== Intestinal Muc2 knockout and cecal metabolites in mice with cerulein-induced acute pancreatitis (positive-ion LC-MS) ==

Cecal contents were compared between mice lacking the intestinal mucin MUC2 in epithelial cells and wild-type mice, all of which had acute pancreatitis induced with repeated cerulein injections. Cerulein is a cholecystokinin analogue that overstimulates pancreatic acinar cells. MUC2 builds the intestinal mucus layer, and its loss changes the gut microbiota. Riboflavin (vitamin B2) and its cofactor form FMN are made by many gut bacteria.

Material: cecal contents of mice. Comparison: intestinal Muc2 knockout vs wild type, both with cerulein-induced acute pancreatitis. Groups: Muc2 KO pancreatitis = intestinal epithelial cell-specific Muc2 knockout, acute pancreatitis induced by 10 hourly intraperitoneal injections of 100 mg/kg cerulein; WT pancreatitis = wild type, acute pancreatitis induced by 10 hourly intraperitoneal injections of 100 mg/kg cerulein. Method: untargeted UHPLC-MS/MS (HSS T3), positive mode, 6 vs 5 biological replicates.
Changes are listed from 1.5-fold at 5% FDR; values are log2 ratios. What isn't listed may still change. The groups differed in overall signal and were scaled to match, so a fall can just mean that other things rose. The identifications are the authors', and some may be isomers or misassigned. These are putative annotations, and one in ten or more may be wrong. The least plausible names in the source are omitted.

Of 140 compounds tested, 14 were higher and 19 lower in “Muc2 KO pancreatitis” than in “WT pancreatitis”.

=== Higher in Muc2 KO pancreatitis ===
metabolite	log2_fold_change	same_direction_in	q
LPC 22:6	+1.8	6/6	0.009
LPC 20:4	+1.5	6/6	0.02
CAR 16:0	+1.4	6/6	0.007
dAMP	+1.4	6/6	0.007
Glycerophosphocholine	+1.0	6/6	0.02
Palmitoylethanolamide	+1.0	6/6	0.007
Deoxyguanosine	+0.9	6/6	0.007
Biotin	+0.8	6/6	0.03
Leu-Glu	+0.8	6/6	0.01
Met-Pro	+0.8	6/6	0.009
LPE 16:0	+0.8	6/6	0.009
Indole-3-carboxaldehyde	+0.7	6/6	0.02
Deoxyuridine	+0.7	6/6	0.01
Adenosine	+0.6	6/6	0.02

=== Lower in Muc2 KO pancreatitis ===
name	log2_fold_change	same_direction_in	q
Thr-Arg	-2.2	6/6	0.01
Met-Arg	-2.2	6/6	0.01
Lys-Tyr	-1.8	6/6	0.02
FMN	-1.7	6/6	0.03
Val-Trp	-1.3	6/6	0.02
Phe-Lys	-1.2	6/6	0.01
Lys-Leu	-1.2	6/6	0.009
Leu-Gly-Gly	-1.1	6/6	0.02
Leu-Asn	-1.0	6/6	0.02
Arg-Leu	-0.9	6/6	0.01
Arg-Val	-0.9	6/6	0.03
Thr-Leu	-0.9	6/6	0.02
Thr-Ile	-0.9	6/6	0.02
Asp-Ile	-0.8	6/6	0.01
Ile-Arg	-0.8	6/6	0.01
Val-Phe	-0.8	6/6	0.02
Leu-Val	-0.8	6/6	0.02
Glu-Ile	-0.7	6/6	0.03
Ile-Ser	-0.6	6/6	0.03

Polyunsaturated lysophosphatidylcholines (22:6, 20:4), glycerophosphocholine and palmitoylcarnitine are higher, pointing to more host-derived lipid in the lumen. This may come from inflamed or leaky mucosa. FMN is lower, along with many dipeptides containing arginine or lysine. The genotypes may also differ in microbiota because of separate breeding and housing.